## Human whole-blood metabolites at midday versus early morning during an extended overnight fast

Venous blood was drawn from adult volunteers at 9:00 after an overnight fast and again at 13:00, with no breakfast in between. The whole blood was quenched straight away in cold methanol and profiled by hydrophilic-interaction LC-MS in negative ion mode. Signals were normalized to added internal standards.

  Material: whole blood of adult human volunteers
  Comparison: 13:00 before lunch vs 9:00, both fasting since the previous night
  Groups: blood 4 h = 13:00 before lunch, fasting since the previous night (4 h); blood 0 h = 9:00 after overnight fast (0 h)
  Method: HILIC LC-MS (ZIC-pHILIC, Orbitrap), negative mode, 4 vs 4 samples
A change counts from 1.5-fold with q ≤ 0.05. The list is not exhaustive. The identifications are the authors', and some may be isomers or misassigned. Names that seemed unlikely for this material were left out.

Of 47 compounds tested, none was higher and 1 lower in “blood 4 h” than in “blood 0 h”.

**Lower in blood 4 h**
  Glycochenodeoxycholic acid [4.2x, 4/4 agree]

Glycochenodeoxycholic acid, a glycine-conjugated primary bile acid, is lower at midday. Circulating bile acids follow meals and the release of bile from the gallbladder, so a fall during prolonged fasting fits with little new bile entering the gut.